**Shoot lipids of Arabidopsis ire1a ire1b double mutant versus wild-type seedlings grown on 30 ng/ml tunicamycin**

Arabidopsis seedlings were grown for 14 days on medium containing 30 ng/ml tunicamycin, which blocks N-linked glycosylation in the endoplasmic reticulum and causes chronic ER stress. Shoots of wild-type Col-0 were compared with a double mutant lacking both IRE1 genes (IRE1A and IRE1B; SALK_018112 / SAIL_238F07 alleles). IRE1 is an ER-stress sensor whose RNase activity splices bZIP60 mRNA, activating one branch of the unfolded protein response. Apolar lipids were profiled by reversed-phase LC-MS/MS in positive mode.

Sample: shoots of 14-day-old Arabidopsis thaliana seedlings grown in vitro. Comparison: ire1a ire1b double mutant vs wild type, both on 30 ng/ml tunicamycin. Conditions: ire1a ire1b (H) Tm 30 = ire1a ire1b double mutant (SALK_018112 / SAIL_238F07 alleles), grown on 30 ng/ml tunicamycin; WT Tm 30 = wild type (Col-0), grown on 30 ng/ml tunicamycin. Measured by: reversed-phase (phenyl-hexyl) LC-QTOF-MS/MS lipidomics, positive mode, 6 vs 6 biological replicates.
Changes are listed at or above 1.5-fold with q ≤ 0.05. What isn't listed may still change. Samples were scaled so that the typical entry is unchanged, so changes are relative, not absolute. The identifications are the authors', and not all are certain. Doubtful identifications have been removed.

Of 102 compounds tested, 19 were higher and 4 lower in “ire1a ire1b (H) Tm 30” than in “WT Tm 30”.

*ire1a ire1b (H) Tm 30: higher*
name	factor	replicates agreeing	q
TG 16:0_18:1_20:1	4.8x	6/6	6e-06
TG 18:1_20:1_20:1	3.8x	6/6	3e-05
TG 18:1_18:1_20:1	3.7x	6/6	2e-05
TG 18:1_20:1_22:1	3.5x	6/6	2e-05
TG 18:2_18:2_20:1	3.1x	6/6	0.0003
TG 16:0_18:2_20:1	2.9x	6/6	2e-05
TG 18:2_20:1_20:1	2.8x	6/6	0.0008
TG 18:1_18:2_20:1	2.5x	6/6	0.002
TG 18:2_18:3_20:1	2.1x	6/6	5e-05
TG 16:0_16:0_18:2	2.1x	6/6	4e-05
DG 16:3_18:2	2x	6/6	2e-05
TG 16:0_16:0_18:3	2x	6/6	2e-05
MG 18:2	1.9x	6/6	0.009
TG 16:0_16:0_18:1	1.8x	6/6	0.009
DG 16:3_18:3	1.7x	6/6	0.002
TG 16:0_18:1_18:2	1.7x	6/6	0.0008
LPC 18:3	1.7x	6/6	0.009
TG 16:0_18:2_18:2	1.6x	6/6	5e-05
ASG 29:1;O;Hex;FA 18:2	1.5x	6/6	0.002

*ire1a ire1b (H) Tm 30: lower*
metabolite	factor	replicates agreeing	q
SE 29:1/18:1	2.4x	6/6	2e-05
SE 29:1/16:0	2x	6/6	4e-05
SE 28:1/18:2	1.7x	6/6	2e-05
HexCer 18:1;O3/22:0;O	1.6x	6/6	2e-05

Most of the lipids that are higher in the mutant are triacylglycerols, and the most strongly raised ones carry eicosenoic acid (20:1), a fatty acid typical of Arabidopsis seed storage oil. This may point to retained or poorly mobilized seed reserves in stressed, growth-impaired mutant seedlings, not only to new TAG synthesis. Several sterol esters are lower in the mutant.